Title: Metabolites of adult female zebrafish intestine (positive-ion LC-MS)

Intestines from unexposed adult female AB-strain zebrafish were profiled by untargeted reverse-phase LC-MS/MS in positive-ion mode. The fish were controls in a study of 30-day exposure to the antibiotic ciprofloxacin, and each sample pooled the intestines of five fish.

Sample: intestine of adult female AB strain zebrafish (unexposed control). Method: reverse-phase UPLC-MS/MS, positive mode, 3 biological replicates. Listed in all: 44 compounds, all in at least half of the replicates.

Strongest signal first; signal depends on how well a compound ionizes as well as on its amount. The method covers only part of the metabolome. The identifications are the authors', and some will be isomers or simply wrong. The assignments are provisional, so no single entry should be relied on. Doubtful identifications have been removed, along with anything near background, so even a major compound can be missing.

- Lysine
- gamma-Glu-Ile
- Nicotinamide
- Val-Leu
- Glycerophosphocholine
- LPC 18:1
- Arg-Leu
- Thr-Leu
- N6,N6,N6-Trimethyllysine
- CAR 2:0
- Citrulline
- Pro-Arg
- CAR 4:0
- ADMA
- Carnitine
- 2-Methylbutyrylcarnitine
- gamma-Glu-Val
- Spermidine
- Kynurenine
- Thr-Phe
- gamma-Glu-Tyr
- PC 16:0_18:1
- LPC 16:0
- Val-Phe
- PC 14:0_18:0
- 5'-Methylthioadenosine
- Guanosine
- PC 18:1_18:1
- Inosine
- LPE 16:0
- Xanthine
- LPC 18:2
- CAR 18:1
- CAR 6:0
- CAR 12:0
- 13-HODE or 9-HODE
- Sphinganine
- Cytidine
- Phe-Ile
- Phe-Asp
- LPC 14:0
- Palmitoylethanolamide
- MG 18:0
- Spermine

Lysine gives by far the strongest signal. It is followed by many dipeptides, including several gamma-glutamyl dipeptides, together with carnitine and short-chain acylcarnitines. Intensities in an untargeted survey reflect ionization efficiency as well as amount, and whole intestine may include digesting food in the lumen.